## High-fat versus control diet: intestinal-content metabolites of largemouth bass (positive mode)

Largemouth bass (Micropterus salmoides) were fed a high-fat diet or a control diet, and their intestinal contents were compared by untargeted reverse-phase LC-MS in positive ion mode. Each replicate is a pool of contents from several fish. Acylcarnitines are the carnitine-bound form of fatty acids used for transport into mitochondria, and trimethylamine N-oxide is an osmolyte abundant in marine fish tissues and fish meal, also made by oxidation of microbial trimethylamine.

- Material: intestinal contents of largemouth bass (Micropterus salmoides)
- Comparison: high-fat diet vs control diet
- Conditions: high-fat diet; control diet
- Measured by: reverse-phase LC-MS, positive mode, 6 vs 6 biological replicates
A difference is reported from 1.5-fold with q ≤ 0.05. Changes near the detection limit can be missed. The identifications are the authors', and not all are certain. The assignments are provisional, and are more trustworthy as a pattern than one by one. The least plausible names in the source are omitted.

Of 224 compounds tested, 23 were higher and 11 lower in “high-fat diet” than in “control diet”.

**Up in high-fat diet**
- Cer 18:1;O2/16:0	18-fold, 6/6 agree
- CAR 18:2	9-fold, 6/6 agree
- CAR 20:5	8.7-fold, 6/6 agree
- CAR 20:4	5.6-fold, 6/6 agree
- CAR 18:1	5.3-fold, 6/6 agree
- Trimethylamine N-oxide	5-fold, 6/6 agree
- CAR 16:0	4-fold, 6/6 agree
- CAR 12:0	4-fold, 6/6 agree
- CAR 14:0	3.7-fold, 6/6 agree
- CAR 14:2	3.5-fold, 6/6 agree
- CAR 14:1	3.5-fold, 6/6 agree
- CAR 18:0	3-fold, 6/6 agree
- Glu-Glu	2.8-fold, 6/6 agree
- CAR 16:1	2.6-fold, 6/6 agree
- CAR 10:0	2.6-fold, 6/6 agree
- CAR 12:1	2.5-fold, 6/6 agree
- CAR 10:1	2.4-fold, 6/6 agree
- Ile-Glu	2.1-fold, 6/6 agree
- CAR 8:0	2-fold, 6/6 agree
- Tyr-Glu	2-fold, 6/6 agree
- LPC 22:4	1.9-fold, 6/6 agree
- Glu-Lys	1.9-fold, 6/6 agree
- LPC 20:5	1.8-fold, 6/6 agree

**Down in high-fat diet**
- Thiamine	7-fold, 6/6 agree
- Taurine	5.7-fold, 6/6 agree
- Agmatine	3.3-fold, 6/6 agree
- Anserine	3.2-fold, 6/6 agree
- LPE 16:1	2.4-fold, 6/6 agree
- Uracil	2.2-fold, 6/6 agree
- Pro-Leu	2.2-fold, 6/6 agree
- His-Trp	2.1-fold, 6/6 agree
- Cytidine	1.9-fold, 6/6 agree
- Cyclo(Ile-Ala) or Cyclo(Leu-Ala)	1.7-fold, 6/6 agree
- Asn-Tyr	1.7-fold, 6/6 agree

A broad series of acylcarnitines from CAR 8:0 to CAR 20:5 rises two- to ninefold on the high-fat diet, a coherent signature of increased fatty acid handling. Trimethylamine N-oxide and the ceramide Cer 18:1;O2/16:0 also rise, while thiamine and taurine fall. The feeds differ in ingredients, so some shifts may reflect diet composition directly.